# Gln-Met

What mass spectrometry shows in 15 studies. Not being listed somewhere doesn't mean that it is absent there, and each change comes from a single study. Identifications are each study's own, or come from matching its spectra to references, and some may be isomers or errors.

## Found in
* cecal contents (Mus musculus): 2 studies
* colon contents (Mus musculus): 2 studies
* feces (Mus musculus): 2 studies
* intestinal contents (Acrossocheilus fasciatus): 1 study
* jejunal contents (Gallus gallus): 1 study
* feces (Homo sapiens): 1 study
* saliva (Homo sapiens): 1 study
* cultured cells (Klebsiella pneumoniae): 1 study
* intestinal contents (Micropterus salmoides): 1 study
* intestinal contents (Mus musculus): 1 study
* intestinal contents (Mus musculus with Escherichia coli): 1 study
* stomach (Mus musculus): 1 study
* intestinal contents (Siniperca chuatsi): 1 study